Positive-mode metabolites in intestinal contents of control-fed red-eared slider turtles

This page covers the intestinal contents of red-eared slider turtles (Trachemys scripta elegans) on a control diet. They were the reference group in an experiment on gut microbiota transplanted from turtles stressed at 10 PSU salinity, and on GABA and arginine added to the feed. Metabolites were profiled by untargeted reverse-phase LC-MS in positive ion mode. Gut contents mix dietary residues, host-derived compounds and products of the resident microbes.

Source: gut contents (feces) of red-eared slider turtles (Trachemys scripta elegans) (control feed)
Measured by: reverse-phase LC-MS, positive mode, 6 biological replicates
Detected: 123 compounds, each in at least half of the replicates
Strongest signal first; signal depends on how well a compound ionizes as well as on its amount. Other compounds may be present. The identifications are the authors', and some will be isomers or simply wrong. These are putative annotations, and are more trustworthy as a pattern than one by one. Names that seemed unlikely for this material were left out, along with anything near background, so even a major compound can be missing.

Choline
Tyr-Ile
Deoxycarnitine
Phenylalanine
Valine
Leu-Pro
Tyramine
Carnitine
Creatine
Gln-Ile
Urobilin
Tyrosine
Nicotinic acid
Glutamic acid
LPC 18:1
LPC 18:2
LPC 18:0
Methionine
Pro-Ile
N-Acetylgalactosamine
Phenethylamine
Histamine
N2-Acetyllysine
N6-Acetyllysine
Tryptophan
Asn-Leu
Citrulline
Pro-Pro
Pantothenic acid
Ala-Pro
Pipecolic acid
N1-Acetylspermidine
Tyr-Val
Sphingosine
Val-Pro
Pro-Thr
CAR 16:0
Cadaverine
Ile-Glu
Phe-Pro
Leu-Ala
Lys-Ile
Thr-Pro
Gly-Pro
Thr-Leu
GABA
LPC 16:1
LPE 16:0
Threonine
CAR 6:0
Val-Leu
LPE 18:0
N-Acetylcadaverine
LPC 15:0
Adenosine
Ala-Leu
Creatinine
Agmatine
Biotin
Leu-Leu
Leu-Val
Spermidine
Urocanic acid
N1,N12-Diacetylspermine
Val-Val
Methionine sulfoxide
Ala-Val
Glu-Ala
Glu-Val
LPC 20:5
Val-Thr
LPC 17:0
LPE 18:1
Pyridoxine
Saccharopine
LPC 22:6
Putrescine
Gly-Ile
Arg-Ile
LPE 18:2
Pro-Met
Tryptamine
Nicotinamide
His-Leu
Glu-Ile
Pyroglutamic acid
CAR 18:1
LPC 14:0
N-Acetylputrescine
Glu-Gly
Val-Phe
Phe-Thr
Deoxyadenosine
1-Methylhistidine
Cytosine
Pro-Tyr
Serotonin
Leu-Phe
Ser-Val
Glu-Leu
Leu-Trp
N6,N6-Dimethyllysine
Asp-Leu
gamma-Glu-Phe
Ala-Phe
CMP
dGMP
SDMA
Pyridoxal
Glycerophosphocholine
Pro-Lys
Ser-Leu
Glutamine
LPE 16:1
dAMP
UMP
Phe-Phe
Asn-Phe
Stearoyl ethanolamide
Trimethylamine N-oxide
Gln-Phe
Aspartic acid
N1-Acetylspermine

Choline, carnitine and deoxycarnitine are among the strongest signals, alongside free amino acids such as phenylalanine, valine and tyrosine. Many short dipeptides are detected, consistent with ongoing protein digestion. Biogenic amines often made by gut bacteria, such as tyramine, phenethylamine, histamine and cadaverine, are also present.